**Metabolites detected in human AGS gastric adenocarcinoma cells by negative-mode reverse-phase LC-MS**

Human AGS gastric adenocarcinoma cells were grown in culture, either untreated or exposed for 48 hours to a synthetic panaxadiol derivative. Panaxadiol is a dammarane triterpenoid derived from ginseng saponins, and the derivatives were made by esterifying its C3 hydroxyl group to improve its antiproliferative potency. Cell pellets were extracted with cold aqueous methanol and profiled by untargeted LC-MS in negative ion mode. This list names metabolites detected across all conditions together.

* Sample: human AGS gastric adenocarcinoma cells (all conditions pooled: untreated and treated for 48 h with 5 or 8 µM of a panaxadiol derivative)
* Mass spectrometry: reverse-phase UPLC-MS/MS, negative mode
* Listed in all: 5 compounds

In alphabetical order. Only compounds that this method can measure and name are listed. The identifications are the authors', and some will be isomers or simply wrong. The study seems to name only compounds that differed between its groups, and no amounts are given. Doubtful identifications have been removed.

Glyceric acid; LPC 18:0; Myristic acid; Pyroglutamic acid; UMP.

The names cover several areas of core metabolism: a pyrimidine nucleotide (UMP), a saturated fatty acid (myristic acid), a lysophosphatidylcholine (LPC 18:0), and small organic acids such as glyceric acid and pyroglutamic acid. Pyroglutamic acid can arise from the glutathione cycle but can also form from glutamine or glutamate during sample handling. Because these are untargeted annotations by mass and spectral matching, individual names should be read as putative.